== Polar metabolites annotated in plasma of control and HFpEF-model C57BL/6J mice (HILIC, negative ion mode) ==

Blood plasma was collected from C57BL/6J mice kept on a control diet or on a high-fat diet used to model heart failure with preserved ejection fraction (HFpEF). In HFpEF the heart pumps out a normal fraction of its volume but stiffens and fills poorly, and it is closely tied to obesity and metabolic disease. Plasma was extracted with methanol and analysed by hydrophilic interaction chromatography, which retains small polar compounds, with mass spectrometry in negative ion mode. The list combines compounds annotated across both diet groups.

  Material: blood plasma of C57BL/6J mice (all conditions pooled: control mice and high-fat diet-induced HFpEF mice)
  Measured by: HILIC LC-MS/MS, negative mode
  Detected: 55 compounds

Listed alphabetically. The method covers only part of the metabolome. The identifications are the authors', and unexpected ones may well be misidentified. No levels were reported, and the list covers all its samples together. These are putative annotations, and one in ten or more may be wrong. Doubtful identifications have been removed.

  1,5-Anhydroglucitol
  1-Methylhistidine
  2-Aminoadipic acid
  2-Hydroxybutyric acid
  2-Hydroxyglutaric acid
  2-Oxoadipic acid
  3-Hydroxy-3-methylglutaric acid
  3-Hydroxybutyric acid
  3-Hydroxyisobutyric acid
  4-Guanidinobutanoic acid
  Aconitic acid
  Asparagine
  Aspartic acid
  Cholesterol sulfate
  Citrulline
  Creatine
  Cystathionine
  Fructose
  gamma-Glu-Gln
  Glucose
  Glucuronic acid
  Glutamine
  Glycerol 3-phosphate
  Glycine
  Guanosine
  Homocitrulline
  Hypotaurine
  LPI 20:4
  Malic acid
  Mannose
  Methionine sulfoxide
  N6-Acetyllysine
  Orotic acid
  p-Cresol sulfate
  Pantothenic acid
  PC 14:0_18:0
  PC 18:0_18:0
  PC 18:0_18:2
  PC 18:0_22:6
  PC P-18:0/20:4
  PE 16:0_18:2
  PE 18:0_20:4
  PE O-18:1_18:1
  Phosphoethanolamine
  PI 38:4
  Proline
  Propionylglycine
  Pseudouridine
  Sarcosine
  SDMA
  Serine
  Succinic acid
  Taurine
  Threonine
  Xanthine

The annotations span amino acids and their derivatives (proline, glutamine, citrulline, sarcosine, cystathionine), sugars such as glucose, mannose and 1,5-anhydroglucitol, and TCA-cycle intermediates including malic, succinic and aconitic acid. The ketone body 3-hydroxybutyric acid is also present, along with the gut-microbial product p-cresol sulfate. No amounts are given, so the list says nothing about which compounds are most plentiful.